**Metabolites of AOM/DSS-induced colorectal tumours from female C57BL/6J mice without bacterial intervention (negative-mode LC-MS)**

Colorectal tumours were induced in female C57BL/6J mice with azoxymethane (AOM), a colon carcinogen, followed by dextran sulfate sodium (DSS), which causes colitis. This control group received no bacterial intervention. Tumour extracts were analysed by untargeted reverse-phase LC-MS in negative ion mode, which favours acidic metabolites and anionic lipids.

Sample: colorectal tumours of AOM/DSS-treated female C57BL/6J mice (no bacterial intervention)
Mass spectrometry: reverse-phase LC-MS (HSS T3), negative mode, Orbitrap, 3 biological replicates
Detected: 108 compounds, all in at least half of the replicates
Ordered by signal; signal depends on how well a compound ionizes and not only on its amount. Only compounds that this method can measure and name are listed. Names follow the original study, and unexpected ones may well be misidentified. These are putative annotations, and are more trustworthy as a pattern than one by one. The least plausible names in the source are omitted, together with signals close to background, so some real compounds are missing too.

1. LPE 16:0
2. Malic acid
3. LPE 18:1
4. Citric acid
5. Tyrosine
6. LPI 16:0
7. Leucine
8. Phenylalanine
9. PG 18:0_18:1
10. LPE 22:6
11. Arachidonic acid
12. Uridine
13. Docosahexaenoic acid
14. Mannose 6-phosphate
15. LPI 20:4
16. Glutamine
17. Valine
18. LPE 20:4
19. Lysine
20. Inosine
21. Glycerophosphoethanolamine
22. LPI 18:1
23. PI 16:0_20:4
24. PE P-18:1_20:4
25. Fructose
26. Cer 18:1;O2/16:0
27. Murideoxycholic acid
28. Stearic acid
29. PE 18:1
30. Xanthosine
31. Threonine
32. LPE 16:1
33. PI 18:0_20:3
34. Pantothenic acid
35. PG 18:0_18:2
36. PG 16:0_16:0
37. 3-Hydroxybutyric acid
38. PG 16:0_18:1
39. Fructose 1,6-bisphosphate
40. Gluconic acid
41. 6-Phosphogluconic acid
42. Proline
43. LPE P-18
44. PE P-16:0/20:4
45. Glyceric acid
46. myo-Inositol
47. CMP
48. PI 18:0_20:4
49. Sedoheptulose 7-phosphate
50. LPI 20:3
51. Aconitic acid
52. Glucosamine 6-phosphate
53. PG 32:0
54. N-Acetylaspartic acid
55. PE P-18:0/22:5
56. LPE 20:3
57. PE 16:0_18:2
58. PC 36:4
59. Phosphoethanolamine
60. 3-Ureidopropionic acid
61. 3,7-Dihydroxycholanoic acid
62. GMP
63. LPG 18:1
64. 12,13-DiHOME
65. Guanosine
66. gamma-Glu-Val
67. PE 16:0_16:0
68. Deoxyinosine
69. PI 16:0_18:1
70. PE 16:0_18:1
71. Ala-Glu
72. LPS 18:1
73. 2-Oxobutanoic acid
74. PG 34:0
75. gamma-Glu-Glu
76. gamma-Glu-Tyr
77. UMP
78. LPE 22:4
79. LPA 18:1
80. Riboflavin
81. Gly-Val
82. PE P-18:0_20:4
83. Kynurenic acid
84. Citrulline
85. 1-Methylguanosine
86. Deoxycytidine
87. 2-Methylbutyrylglycine
88. Orotic acid
89. 2-Hydroxy-3-methylbutyric acid
90. LPC 17:0
91. Glutathione disulfide
92. PE P-18:0/20:4
93. GDP
94. PA 38:4
95. Allantoin
96. Hippuric acid
97. Thymidine
98. 12-Ketodeoxycholic acid
99. Thr-Phe
100. Deoxyuridine
101. Dihomo-gamma-linolenic acid
102. gamma-Glu-Trp
103. Tauroursodeoxycholic acid
104. Indolelactic acid
105. UDP-glucuronic acid
106. 3,7-Dihydroxy-12-oxocholanoic acid
107. Indole-3-acetic acid
108. Taurodeoxycholic acid

Lysophosphatidylethanolamines lead the list, followed by the TCA-cycle acids malate and citrate and a set of free amino acids. Bile acids such as murideoxycholic acid were also detected; in colon tissue these probably come partly from luminal contents clinging to the tumour.